**Small molecules in low-temperature pork sausage after 6 days at 20 °C versus freshly cooked (negative-mode LC-MS)**

Sausages of minced pork belly with salt, starch and sugar, in natural porcine casing and without preservatives, were steamed to a core temperature of 74 °C. They were then stored in air-permeable bags at 20 °C. Six-day-old sausages are compared with freshly cooked ones; by this stage the study's sequencing found Bacillus velezensis to be the most prevalent bacterium. Extracts were analysed by reversed-phase LC-MS/MS in negative ion mode.

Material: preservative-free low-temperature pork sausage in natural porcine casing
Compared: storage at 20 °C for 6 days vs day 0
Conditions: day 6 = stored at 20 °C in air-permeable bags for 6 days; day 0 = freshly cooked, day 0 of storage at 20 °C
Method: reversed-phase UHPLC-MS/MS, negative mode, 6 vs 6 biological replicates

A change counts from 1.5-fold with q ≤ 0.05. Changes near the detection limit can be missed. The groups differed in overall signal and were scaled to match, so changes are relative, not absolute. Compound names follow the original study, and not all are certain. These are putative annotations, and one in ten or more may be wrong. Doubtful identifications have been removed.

Of 69 compounds tested, 18 were higher and 3 lower in “day 6” than in “day 0”.

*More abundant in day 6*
{"Name": "Tyr-Phe", "Fold change": "54×"}
{"Name": "Lys-Leu", "Fold change": "42×"}
{"Name": "Leu-Trp", "Fold change": "24×"}
{"Name": "Phe-Phe", "Fold change": "11×"}
{"Name": "6-Phosphogluconic acid", "Fold change": "5.7×"}
{"Name": "Trp-Phe", "Fold change": "5.4×"}
{"Name": "Fructose", "Fold change": "5.2×"}
{"Name": "Lys-Val", "Fold change": "4.8×"}
{"Name": "Hydrocinnamic acid", "Fold change": "4.5×"}
{"Name": "Leu-Leu", "Fold change": "4.3×"}
{"Name": "Val-Trp", "Fold change": "4.1×"}
{"Name": "Threonic acid", "Fold change": "3.5×"}
{"Name": "GMP", "Fold change": "2.8×"}
{"Name": "Proline", "Fold change": "2.2×"}
{"Name": "Glycerol 3-phosphate", "Fold change": "2.1×"}
{"Name": "Pentadecanoic acid", "Fold change": "1.9×"}
{"Name": "Gly-Pro", "Fold change": "1.9×"}
{"Name": "gamma-Glu-Leu", "Fold change": "1.8×"}

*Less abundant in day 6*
{"Molecule": "Pyrophosphate", "Fold change": "3.8×"}
{"Molecule": "S-Adenosylhomocysteine", "Fold change": "2.6×"}
{"Molecule": "Caprylic acid", "Fold change": "2.2×"}

Dipeptides dominate the increases, with Tyr-Phe up about 54-fold, Lys-Leu about 42-fold and Leu-Trp about 24-fold, a sign of advancing proteolysis. 6-Phosphogluconic acid and fructose also rise. Pyrophosphate, S-adenosylhomocysteine and caprylic acid are lower than in fresh sausage. The six replicates per group come from five production batches, so they are not all independent.